Metabolites of juvenile fourfinger threadfin (Eleutheronema tetradactylum) brain at 28 °C, HILIC negative mode

Whole brains were taken from juvenile fourfinger threadfin, a warm-water marine fish, kept at 28 °C before any cold exposure. Brain extracts were profiled by untargeted hydrophilic interaction liquid chromatography–mass spectrometry in negative ion mode, which favours acidic compounds such as free fatty acids, organic acids, nucleotides and anionic phospholipids. Compound names are putative, assigned from accurate mass and fragmentation spectra.

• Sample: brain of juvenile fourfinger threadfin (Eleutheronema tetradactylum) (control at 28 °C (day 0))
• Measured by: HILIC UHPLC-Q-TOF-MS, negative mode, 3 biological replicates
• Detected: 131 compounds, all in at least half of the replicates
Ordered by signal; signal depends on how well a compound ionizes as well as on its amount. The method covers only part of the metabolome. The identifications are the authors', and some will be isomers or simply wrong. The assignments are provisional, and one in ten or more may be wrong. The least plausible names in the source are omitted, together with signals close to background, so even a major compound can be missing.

| Rank | Compound |
| --- | --- |
| 1 | Docosahexaenoic acid |
| 2 | Palmitic acid |
| 3 | Oleic acid |
| 4 | LPC 18:1 |
| 5 | LPC 22:6 |
| 6 | LPE 16:0 |
| 7 | N-Acetylaspartic acid |
| 8 | Taurine |
| 9 | Inosine |
| 10 | PG 16:0_18:1 |
| 11 | Linoleic acid |
| 12 | PE P-18:0/22:6 |
| 13 | LPC 18:0 |
| 14 | Citric acid |
| 15 | Glutamic acid |
| 16 | Palmitoleic acid |
| 17 | LPS 18:0 |
| 18 | CAR 12:0 |
| 19 | LPE P-16:0 |
| 20 | PC 38:6 |
| 21 | PG 38:6 |
| 22 | PG 18:1_22:6 |
| 23 | Myristic acid |
| 24 | PI 38:5 |
| 25 | Glycerophosphoethanolamine |
| 26 | Glucose 6-phosphate |
| 27 | FA 24:1 |
| 28 | Glutamine |
| 29 | PG 18:0_22:6 |
| 30 | N-Acetylhistidine |
| 31 | PE P-16:0/22:6 |
| 32 | FA 20:1 |
| 33 | LPC 20:5 |
| 34 | LPA 18:0 |
| 35 | LPC 18:2 |
| 36 | LPS 18:1 |
| 37 | Leucine |
| 38 | Lactic acid |
| 39 | IMP |
| 40 | PI 40:6 |
| 41 | N-Acetylneuraminic acid |
| 42 | PG 40:6 |
| 43 | LPE 20:5 |
| 44 | PE 40:8 |
| 45 | LPE 18:2 |
| 46 | myo-Inositol |
| 47 | Histamine |
| 48 | N6-Acetyllysine |
| 49 | Ala-Ala |
| 50 | PE P-18:1/22:6 |
| 51 | Thr-Glu |
| 52 | Aspartic acid |
| 53 | Uracil |
| 54 | Malic acid |
| 55 | Heptadecanoic acid |
| 56 | PS 38:6 |
| 57 | gamma-Glu-Glu |
| 58 | Pyroglutamic acid |
| 59 | Pantothenic acid |
| 60 | Val-Leu |
| 61 | FA 22:4 |
| 62 | Pentadecanoic acid |
| 63 | PE 18:0_18:2 |
| 64 | Fumaric acid |
| 65 | PC 36:1 |
| 66 | Ala-Leu |
| 67 | N-Acetylglutamic acid |
| 68 | Ser-Gln |
| 69 | Ribulose 5-phosphate |
| 70 | GMP |
| 71 | PE P-16:0_20:5 |
| 72 | Ser-Glu |
| 73 | PE 38:7 |
| 74 | Threonine |
| 75 | GDP |
| 76 | Val-Gln |
| 77 | UMP |
| 78 | UDP-glucose |
| 79 | Pro-Ala |
| 80 | Leu-Ile |
| 81 | Phosphoethanolamine |
| 82 | PI 36:2 |
| 83 | 3-Hydroxy-3-methylglutaric acid |
| 84 | UDP-N-acetylglucosamine |
| 85 | Phe-Met |
| 86 | Valine |
| 87 | SM 34:1;O2 |
| 88 | Ser-Phe |
| 89 | Tyrosine |
| 90 | Glycerophosphocholine |
| 91 | Lauric acid |
| 92 | 2-Phosphoglyceric acid |
| 93 | Deoxycytidine |
| 94 | Glutathione disulfide |
| 95 | Proline |
| 96 | Cer 18:1;O2/16:0 |
| 97 | 2'-Deoxyinosine 5'-monophosphate |
| 98 | CMP-N-acetylneuraminic acid |
| 99 | cis-Aconitic acid |
| 100 | Phe-Gly |
| 101 | N-Acetylglutamine |
| 102 | Phe-Phe |
| 103 | 2-Oxoglutaric acid |
| 104 | Lys-Met |
| 105 | Dihydroxyacetone phosphate |
| 106 | Tryptophan |
| 107 | PC P-16:0_20:4 |
| 108 | Tyr-Leu |
| 109 | Capric acid |
| 110 | Xanthine |
| 111 | Sedoheptulose 7-phosphate |
| 112 | Mannose 1-phosphate |
| 113 | Asparagine |
| 114 | Val-Arg |
| 115 | N-Acetylaspartylglutamic acid |
| 116 | 2-Oxoadipic acid |
| 117 | UDP-glucuronic acid |
| 118 | Val-His |
| 119 | UDP-galactose |
| 120 | Met-Glu |
| 121 | Glutathione |
| 122 | GDP-mannose |
| 123 | Met-Lys |
| 124 | Xanthosine |
| 125 | HexCer 18:1;O2/24:1 |
| 126 | Thr-Arg |
| 127 | gamma-Glu-Cys |
| 128 | GDP-fucose |
| 129 | CDP-ethanolamine |
| 130 | CDP-choline |
| 131 | Tyr-Lys |

Docosahexaenoic acid leads the list, and LPC 22:6 and most of the plasmalogen ethanolamine lipids also carry 22:6 chains, in keeping with the polyunsaturated membranes typical of fish neural tissue. N-acetylaspartic acid, a neuronal marker, and taurine rank high among the small polar compounds. Signal intensity depends on how well each compound ionizes, so ranks across chemical classes are only a rough guide to amount.